Title: Fecal metabolites of healthy children measured by negative-mode LC-MS

Stool was collected from healthy children who served as controls in a case-control study of functional dyspepsia. Functional dyspepsia is a common gut-brain disorder with upper-abdominal pain, fullness or early satiety but no structural cause. Feces hold what remains of the diet after digestion, along with host secretions such as bile and the products of gut bacteria. Metabolites were extracted in aqueous methanol and profiled untargeted by reverse-phase LC-MS/MS in negative ion mode.

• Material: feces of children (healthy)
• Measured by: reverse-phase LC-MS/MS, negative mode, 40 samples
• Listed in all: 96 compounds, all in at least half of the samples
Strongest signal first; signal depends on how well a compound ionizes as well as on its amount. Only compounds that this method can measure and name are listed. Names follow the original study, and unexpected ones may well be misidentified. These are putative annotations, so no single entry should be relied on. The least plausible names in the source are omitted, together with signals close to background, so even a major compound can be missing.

rank	molecule
1	gamma-Linolenic acid
2	Cholesterol sulfate
3	Dihomo-gamma-linolenic acid
4	Isodeoxycholic acid
5	Vaccenic acid
6	Heptadecanoic acid
7	Docosapentaenoic acid
8	Succinic acid
9	Stercobilinogen
10	Lauric acid
11	3-Hydroxyhexadecanoic acid
12	Pantothenic acid
13	Chenodeoxycholic acid
14	PE 18:2_18:2
15	Enterolactone
16	Tyrosine
17	Lysine
18	Aspartic acid
19	PE 16:0_18:2
20	N-Acetylglutamic acid
21	3-Oxocholic acid
22	LPE 18:0
23	Uracil
24	Lithocholic acid 3-sulfate
25	Ribose
26	N-Acetylaspartic acid
27	2-Methylbutyrylglycine
28	3-Hydroxyglutaric acid
29	7-Ketodeoxycholic acid
30	p-Cresol sulfate
31	Taurochenodeoxycholic acid
32	Ala-Ile
33	2-Hydroxyadipic acid
34	Azelaic acid
35	Homovanillic acid
36	Quinic acid
37	4-Hydroxyphenyllactic acid
38	1,7-Dimethyluric acid
39	Uridine
40	Citric acid
41	Lys-Val
42	2-Aminoadipic acid
43	12,13-DiHOME
44	Phenylacetylglutamine
45	3-Hydroxymyristic acid
46	Ile-Ile
47	Pro-Phe
48	Gln-Ile
49	Ferulic acid
50	Ala-Glu
51	Pro-Ser
52	Capric acid
53	Sebacic acid
54	Deoxyuridine
55	N-Acetylmethionine
56	Inosine
57	Tiglylglycine
58	5-Acetylamino-6-formylamino-3-methyluracil
59	PC 16:0_18:0
60	2-Oxoglutaric acid
61	3-(3-Hydroxyphenyl)propionic acid sulfate
62	Hydroxyisocaproic acid
63	2-Hydroxyphenylacetic acid
64	Dihydroferulic acid 4-O-sulfate
65	Glu-Glu
66	Pro-Glu
67	N-Acetylmuramic acid
68	Nonanoic acid
69	Arg-Asn
70	N-Acetylleucine
71	Gln-Pro
72	Glu-Thr
73	Lys-Pro
74	N-Acetylphenylalanine
75	Asp-Glu
76	Riboflavin
77	Maltotriose
78	N-Acetyltryptophan
79	Methionine sulfoxide
80	N-Acetyltyrosine
81	5-(3',4'-Dihydroxyphenyl)-gamma-valerolactone sulfate
82	4-Pyridoxic acid
83	Epicatechin
84	Isobutyrylglycine
85	Thymidine
86	Phosphoserine
87	4-Methylcatechol
88	Thr-Leu
89	Ala-Phe
90	Phenol sulfate
91	Biotin
92	Ala-Pro
93	Xanthurenic acid
94	gamma-Glu-Trp
95	Arg-Phe
96	Hippuric acid

Long-chain fatty acids such as gamma-linolenic, dihomo-gamma-linolenic and vaccenic acid lead the list along with cholesterol sulfate and isodeoxycholic acid, and other bile acids such as chenodeoxycholic and 3-oxocholic acid also appear. Several of these bile acids are secondary, meaning bacteria reshaped them from the bile acids the liver secretes. Stercobilinogen, a bacterial breakdown product of bilirubin, is also prominent, and the list includes microbial co-metabolites of polyphenols and aromatic amino acids such as enterolactone and p-cresol sulfate. Signal intensity depends on how readily each compound ionizes, so ranks across different chemical classes are only rough guides.